== Glu-Ser ==

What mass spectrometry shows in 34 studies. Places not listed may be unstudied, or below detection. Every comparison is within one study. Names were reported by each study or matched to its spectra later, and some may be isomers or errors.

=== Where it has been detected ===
feces (Mus musculus); 3 studies
colon (Mus musculus); 3 studies
intestinal contents (Larimichthys crocea); 2 studies
blood serum (Mus musculus); 2 studies
intestinal contents (Mus musculus); 2 studies
liver (Mus musculus); 2 studies
salivary gland (Aedes aegypti); 1 study
whole body (Anopheles coluzzii with Plasmodium falciparum); 1 study
whole larva (Bombyx mori); 1 study
rectal contents (Bos taurus); 1 study
rumen fluid (Bos taurus); 1 study
intestinal contents (Cyprinus carpio); 1 study
larva (Danio rerio); 1 study
cecal contents (Gallus gallus); 1 study
blood serum (Homo sapiens); 1 study
stomach (Homo sapiens); 1 study
colon (Homo sapiens); 1 study
feces (Homo sapiens); 1 study
semen (Homo sapiens); 1 study
heart (Mus musculus); 1 study
heart left ventricle (Mus musculus); 1 study
hepatocellular carcinoma (Mus musculus); 1 study
intestinal contents (Mus musculus with Escherichia coli); 1 study
stomach (Mus musculus); 1 study
intestine (Seriola dumerili); 1 study
cultured cells (Streptomyces virginiae); 1 study

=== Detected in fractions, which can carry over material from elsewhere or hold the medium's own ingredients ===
cultured cells, extracellular vesicles (Alicyclobacillus acidoterrestris); 1 study
cultured cells, culture medium (Enterococcus faecium); 1 study
cultured cells, culture medium (Lacticaseibacillus rhamnosus); 1 study

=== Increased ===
non-responder vs responder, in serum of mice from a model of immunotherapy resistance in gastrointestinal cancer: 1.9× (n=9)
confrontation culture with fungal pathogen vs KH13 grown alone, in mycelium of Streptomyces strain KH13 (Streptomyces virginiae) scraped from CPDA plates: 37× (n=3)